**Amino acid changes in human KGN granulosa-like cells treated with dihydrotestosterone**

KGN cells are a human ovarian granulosa-like cell line used to model granulosa cells in polycystic ovary syndrome, a condition often marked by androgen excess. Dihydrotestosterone (DHT) is a potent androgen that cannot be converted to oestrogen by aromatase, so it is used to mimic hyperandrogenism in culture. Treated and untreated cells were compared using a targeted GC-MS panel of amino acids. The study proposes that androgens increase glutamine uptake by inducing the transporter SLC1A5 (ASCT2).

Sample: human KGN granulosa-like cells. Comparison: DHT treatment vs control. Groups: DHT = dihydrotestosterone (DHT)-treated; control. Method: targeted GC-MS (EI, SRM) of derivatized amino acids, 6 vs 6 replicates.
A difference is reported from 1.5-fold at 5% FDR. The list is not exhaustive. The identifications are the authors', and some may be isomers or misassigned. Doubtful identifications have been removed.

Of 18 compounds tested, 3 were higher and none lower in “DHT” than in “control”.

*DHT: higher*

| metabolite | fold change | q |
| --- | --- | --- |
| Glutamine | 4-fold | 4e-05 |
| Asparagine | 2.5-fold | 4e-05 |
| Tryptophan | 1.9-fold | 0.0005 |

Glutamine shows the largest rise, which fits androgen-driven induction of the glutamine transporter SLC1A5. Asparagine is also an SLC1A5 substrate. Tryptophan rises as well.